**LPE 18:1 (entries 1 to 208 of 625)**

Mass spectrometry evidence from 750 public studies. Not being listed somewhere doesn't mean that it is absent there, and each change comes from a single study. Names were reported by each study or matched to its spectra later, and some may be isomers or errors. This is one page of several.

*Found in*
  blood serum (Mus musculus): 49 studies
  blood plasma (Homo sapiens): 45 studies
  feces (Mus musculus): 44 studies
  blood serum (Homo sapiens): 40 studies
  liver (Mus musculus): 30 studies
  feces (Homo sapiens): 28 studies
  blood plasma (Mus musculus): 17 studies
  blood serum (Rattus norvegicus): 16 studies
  cecal contents (Mus musculus): 13 studies
  colon contents (Mus musculus): 11 studies
  brain (Mus musculus): 11 studies
  heart (Mus musculus): 9 studies
  rumen fluid (Bos taurus): 6 studies
  cecal contents (Gallus gallus): 6 studies
  colon (Mus musculus): 6 studies
  saliva (Homo sapiens): 5 studies
  hippocampus (Mus musculus): 5 studies
  feces (Rattus norvegicus): 5 studies
  cultured cells (Saccharomyces cerevisiae): 5 studies
  blood serum (Sus scrofa): 5 studies
  blood plasma (Bos taurus): 4 studies
  blood serum (Bos taurus): 4 studies
  breast milk (Homo sapiens): 4 studies
  gastrocnemius muscle (Mus musculus): 4 studies
  intestinal contents (Mus musculus): 4 studies
  blood plasma (Rattus norvegicus): 4 studies
  cecal contents (Rattus norvegicus): 4 studies
  blood serum (Gallus gallus): 3 studies
  cervicovaginal fluid (Homo sapiens): 3 studies
  HCT116 cells (Homo sapiens): 3 studies
  A549 cells (Homo sapiens): 3 studies
  cerebral cortex (Mus musculus): 3 studies
  longissimus dorsi muscle (Ovis aries): 3 studies
  blood serum (Ovis aries): 3 studies
  liver (Rattus norvegicus): 3 studies
  feces (Bos taurus): 2 studies
  rectal contents (Bos taurus): 2 studies
  milk (Bos taurus): 2 studies
  leaf (Camellia sinensis): 2 studies
  cultured cells (Candida albicans): 2 studies
  rumen fluid (Capra hircus): 2 studies
  blood serum (Capra hircus): 2 studies
  CHO-S cells (Cricetulus griseus): 2 studies
  intestinal contents (Cyprinus carpio): 2 studies
  head (Drosophila melanogaster): 2 studies
  liver (Eleutheronema tetradactylum): 2 studies
  cultured cells (Escherichia coli): 2 studies
  blood plasma (Gallus gallus): 2 studies
  root (Glycine max): 2 studies
  seed (Glycine max): 2 studies
  blood (Homo sapiens): 2 studies
  semen (Homo sapiens): 2 studies
  colon (Homo sapiens): 2 studies
  seminal plasma (Homo sapiens): 2 studies
  MDA-MB-231 cells (Homo sapiens): 2 studies
  platelets (Homo sapiens): 2 studies
  cultured cells (Klebsiella pneumoniae): 2 studies
  cultured cells (Komagataella phaffii): 2 studies
  intestinal contents (Larimichthys crocea): 2 studies
  root (Medicago sativa): 2 studies
  bone marrow-derived dendritic cells (Mus musculus): 2 studies
  embryonic fibroblasts (Mus musculus): 2 studies
  lung (Mus musculus): 2 studies
  striatum (Mus musculus): 2 studies
  tumor-associated macrophages (Mus musculus): 2 studies
  RAW264.7 cells (Mus musculus): 2 studies
  skeletal muscle (Mus musculus): 2 studies
  inguinal white adipose tissue (Mus musculus): 2 studies
  C2C12 cells (Mus musculus): 2 studies
  kidney (Mus musculus): 2 studies
  quadriceps muscle (Mus musculus): 2 studies
  cultured cells (Mycolicibacterium smegmatis): 2 studies
  grain (Oryza sativa): 2 studies
  rumen fluid (Ovis aries): 2 studies
  cultured cells (Pseudomonas aeruginosa): 2 studies
  esophagus (Rattus norvegicus): 2 studies
  leaf (Solanum tuberosum): 2 studies
  biceps femoris muscle (Sus scrofa): 2 studies
  feces (Sus scrofa): 2 studies
  blood plasma (Sus scrofa): 2 studies
  subcutaneous adipose tissue (Sus scrofa): 2 studies
  milk (Sus scrofa): 2 studies
  coral fragment (Acropora digitifera): 1 study
  intestinal contents (Acrossocheilus fasciatus): 1 study
  salivary gland (Aedes aegypti): 1 study
  skin (Ahaetulla prasina): 1 study
  cultured cells (Alexandrium pacificum): 1 study
  leaf (Amaranthus caudatus): 1 study
  seed (Amaranthus caudatus): 1 study
  leaf (Amaranthus cruentus): 1 study
  seed (Amaranthus cruentus): 1 study
  leaf (Amaranthus hypochondriacus): 1 study
  seed (Amaranthus hypochondriacus): 1 study
  skin (Anas platyrhynchos): 1 study
  feces (Andrias davidianus): 1 study
  larva (Anisakis simplex): 1 study
  subcutaneous adipose tissue (Anser cygnoides): 1 study
  visceral adipose tissue (Anser cygnoides): 1 study
  whole organism (Aphis gossypii): 1 study
  abdomen (Apis mellifera): 1 study
  liver (Aquarana catesbeiana): 1 study
  root (Arabidopsis thaliana): 1 study
  whole plant (Arabidopsis thaliana): 1 study
  leaf (Arrhenatherum elatius): 1 study
  fine root (Arrhenatherum elatius): 1 study
  mycelium (Aspergillus fumigatus): 1 study
  polyp (Aurelia coerulea): 1 study
  polyp (Aurelia coerulea with Bacillus paramycoides): 1 study
  fruiting body (Auricularia heimuer): 1 study
  grain (Avena sativa): 1 study
  coelomic fluid (Azumapecten farreri): 1 study
  taproot (Beta vulgaris): 1 study
  wing (Bombyx mori): 1 study
  midgut (Bombyx mori): 1 study
  whole organism (Bombyx mori): 1 study
  Malpighian tubules (Bombyx mori): 1 study
  whole larva (Bombyx mori): 1 study
  liver (Bos grunniens): 1 study
  rumen fluid (Bos grunniens): 1 study
  milk (Bos grunniens): 1 study
  jejunum (Bos grunniens): 1 study
  jejunum (Bos grunniens with Escherichia coli): 1 study
  jejunum (Bos grunniens with Escherichia coli with Pediococcus pentosaceus): 1 study
  colostrum (Bos taurus): 1 study
  leaf (Bougainvillea spectabilis): 1 study
  root (Brassica rapa): 1 study
  fine root (Bromus erectus): 1 study
  milk (Bubalus bubalis): 1 study
  young adult (Caenorhabditis elegans): 1 study
  copepodite (Calanus helgolandicus with Calanus finmarchicus): 1 study
  root (Camellia lanceoleosa): 1 study
  stem (Camellia lanceoleosa): 1 study
  flower (Camellia lanceoleosa): 1 study
  seed coat (Camellia lanceoleosa): 1 study
  seed kernel (Camellia lanceoleosa): 1 study
  tea infusion (Camellia sinensis): 1 study
  seed (Camellia weiningensis): 1 study
  milk (Camelus bactrianus): 1 study
  cultured cells (Candida glabrata): 1 study
  ovary (Canis lupus familiaris): 1 study
  blood serum (Canis lupus familiaris): 1 study
  blood plasma (Canis lupus familiaris): 1 study
  liver (Canis lupus familiaris): 1 study
  inflorescence (Cannabis sativa): 1 study
  blood plasma (Capra hircus): 1 study
  semen (Capra hircus): 1 study
  skeletal muscle (Capra hircus): 1 study
  rectal contents (Capra hircus): 1 study
  milk (Capra hircus): 1 study
  ovary (Capra hircus): 1 study
  uterus (Capra hircus): 1 study
  seed (Capsicum annuum): 1 study
  shoot apical meristem (Carica papaya): 1 study
  feces (Cervus elaphus): 1 study
  antler tip mesenchyme (Cervus nippon): 1 study
  seed (Chenopodium album): 1 study
  seed (Chenopodium formosanum): 1 study
  seed (Chenopodium quinoa): 1 study
  leaf (Chimonobambusa quadrangularis): 1 study
  cultured cells (Chlorella sp.): 1 study
  plant-based burger (Cicer arietinum with Beta vulgaris with Daucus carota with Allium cepa with Allium sativum with Avena sativa with Manihot esculenta): 1 study
  fruit pith (Citrus reticulata): 1 study
  sperm (Crassostrea gigas): 1 study
  oocytes (Crassostrea gigas): 1 study
  CHO-K1 GS cells (Cricetulus griseus): 1 study
  CHO-K1 cells (Cricetulus griseus): 1 study
  CHO DG44 cells (Cricetulus griseus): 1 study
  CHO-DXB11 cells (Cricetulus griseus): 1 study
  hypocotyl (Cucurbita moschata): 1 study
  hindgut (Cyprinus carpio): 1 study
  hindgut (Cyprinus carpio with Aeromonas hydrophila): 1 study
  mycelium (Cytospora chrysosperma): 1 study
  kidney marrow (Danio rerio): 1 study
  mycelium (Diaporthe nobilis with Bacillus velezensis): 1 study
  tuber (Dioscorea polystachya): 1 study
  bulbil (Dioscorea polystachya): 1 study
  whole adult (Drosophila melanogaster): 1 study
  carcass (Drosophila melanogaster): 1 study
  whole body (Drosophila melanogaster): 1 study
  gut (Eisenia fetida): 1 study
  brain (Eleutheronema tetradactylum): 1 study
  intestine (Eleutheronema tetradactylum): 1 study
  epidermis (Epinephelus fuscoguttatus x Epinephelus lanceolatus): 1 study
  milk (Equus asinus): 1 study
  milk (Equus caballus): 1 study
  hepatopancreas (Eriocheir sinensis): 1 study
  blood serum (Felis catus): 1 study
  feces (Felis catus): 1 study
  leaf (Festuca rubra): 1 study
  fine root (Festuca rubra): 1 study
  root (Fragaria x ananassa): 1 study
  fruit (Fragaria x ananassa): 1 study
  fruit (Fragaria × ananassa): 1 study
  leaf (Galium mollugo): 1 study
  fine root (Galium mollugo): 1 study
  blood plasma (Gallus gallus with Mycoplasma synoviae): 1 study
  seminal plasma (Gallus gallus): 1 study
  breast muscle (Gallus gallus): 1 study
  jejunal contents (Gallus gallus): 1 study
  liver (Gallus gallus): 1 study
  subcutaneous adipose tissue (Gallus gallus domesticus): 1 study
  tuber (Gastrodia elata with Heyndrickxia coagulans): 1 study
  leaf (Geranium pratense): 1 study
  mycelium (Glomerella cingulata): 1 study
  cultured cells (Hannaella zeae): 1 study
  cultured cells (Helicobacter pylori): 1 study
  Ect1/E6E7 cells (Homo sapiens): 1 study
  SiHa cells (Homo sapiens): 1 study